**Lipids identified in mouse trigeminal nerve by negative-mode reversed-phase LC-MS**

Trigeminal nerves, which are myelinated peripheral nerves, were taken from C57BL/6 dams and their 55-day-old pups. Some of these mice had drinking water enriched with heavy water (D2O) from mid-gestation onward, so that deuterium was built into newly made lipids. Lipids were extracted and analysed by reversed-phase liquid chromatography-mass spectrometry in negative ion mode. The names listed here were reported across all animals together, without amounts.

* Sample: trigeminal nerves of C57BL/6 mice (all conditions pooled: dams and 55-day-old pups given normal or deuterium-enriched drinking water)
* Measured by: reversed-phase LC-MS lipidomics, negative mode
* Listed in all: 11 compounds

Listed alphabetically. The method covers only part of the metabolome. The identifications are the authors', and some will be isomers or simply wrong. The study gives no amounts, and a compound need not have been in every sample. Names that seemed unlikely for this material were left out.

* PE 36:2
* PE O-34:2
* PE O-36:2
* PE O-36:3
* PE O-38:5
* PI 38:4
* PS 36:1
* PS 36:2
* SHexCer 40:1;O2
* SHexCer 42:1;O2
* SHexCer 42:2;O2

Sulfatides (SHexCer) with very long chains and ether-linked phosphatidylethanolamines, which are largely plasmalogens, stand out. Both are characteristic components of myelin membranes. Cholesterol is a major myelin lipid, but these analysis conditions could not detect it.